# Polar metabolites and lipids of vehicle-treated human Hep-G2 cells by HILIC positive-mode LC-MS

Hep-G2 human hepatoblastoma cells grown in RPMI 1640 with fetal bovine serum were exposed to 0.5% DMSO for 2 h as a vehicle control. They were then washed, quenched in cold water, lysed by freeze-thaw and sonication, and extracted with methanol. Extracts were analysed by hydrophilic interaction chromatography with positive-mode ionization. Signal intensity depends on how readily each compound ionizes, so ranks across different compounds are only a rough guide to amount.

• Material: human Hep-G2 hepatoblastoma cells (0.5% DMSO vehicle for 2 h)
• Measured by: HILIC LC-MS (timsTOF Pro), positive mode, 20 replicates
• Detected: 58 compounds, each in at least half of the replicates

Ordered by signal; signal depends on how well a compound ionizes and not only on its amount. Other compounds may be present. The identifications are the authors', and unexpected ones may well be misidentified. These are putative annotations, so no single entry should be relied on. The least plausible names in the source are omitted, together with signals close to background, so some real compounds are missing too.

• Phosphocholine
• Glycerophosphocholine
• PC 16:0_18:1
• AMP
• PC 14:0_18:1
• LPC 16:0
• LPC 18:1
• Phosphocreatine
• 5'-Methylthioadenosine
• CAR 4:0
• PC 18:1_18:1
• Pantothenic acid
• PC 14:0_16:0
• LPC 14:0
• UDP-N-acetylglucosamine
• UMP
• PC 16:1_16:1
• Carnitine
• CAR 2:0
• Thiamine
• NAD+
• N1-Acetylspermidine: detected in 15 of 20
• S-Adenosylmethionine
• SM 18:1;O2/16:0
• Arginine: detected in 13 of 20
• PE 18:1_18:1
• PE 16:0_18:2
• LPE 18:1
• LPC 18:2
• Nicotinamide
• PE 16:0_18:1
• N-Acetylarginine
• S-Adenosylhomocysteine
• Biotin
• LPE 16:0
• Dimethylarginine
• LPE 16:1
• Pyridoxine: detected in 18 of 20
• dAMP
• PC 16:0_22:6: detected in 18 of 20
• CAR 3:0
• 1-Methyladenosine
• ADP
• 2-Methylbutyrylcarnitine
• CAR 16:0
• CAR 6:0
• Cystine
• CAR 18:1
• LPE 18:2
• LPC P-16:0
• LPC O-18:1: detected in 19 of 20
• NADP+: detected in 19 of 20
• SM 18:1;O2/18:0: detected in 14 of 20
• Histidine: detected in 19 of 20
• Cysteine-glutathione disulfide: detected in 11 of 20
• PS 18:0_22:6: detected in 12 of 20
• CAR 18:0: detected in 17 of 20
• CDP-ethanolamine: detected in 11 of 20

Choline-containing species lead the list: phosphocholine, glycerophosphocholine, several phosphatidylcholines and lysophosphatidylcholines. A range of acylcarnitines, nucleotides, cofactors such as NAD+ and S-adenosylmethionine, and phosphocreatine are also detected. The samples pool vehicle controls from several experimental batches.